# DGDG 34:3

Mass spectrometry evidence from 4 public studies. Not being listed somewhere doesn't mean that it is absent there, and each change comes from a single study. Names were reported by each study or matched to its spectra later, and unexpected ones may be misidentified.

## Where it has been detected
* seedling (Arabidopsis thaliana)  1 study
* seed (Chenopodium album)  1 study
* seed (Chenopodium formosanum)  1 study
* seed (Chenopodium quinoa)  1 study
* leaf (Solanum lycopersicum)  1 study
* fruit pericarp (Solanum lycopersicum)  1 study
* ocean water column (microbial community)  1 study